PC

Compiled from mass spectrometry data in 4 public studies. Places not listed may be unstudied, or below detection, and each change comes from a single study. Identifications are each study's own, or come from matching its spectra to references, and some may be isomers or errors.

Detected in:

• cultured cells (Candida albicans): 1 study
• tuber (Solanum tuberosum): 1 study
• biceps femoris muscle (Sus scrofa): 1 study
• cultured cells (Zymomonas mobilis): 1 study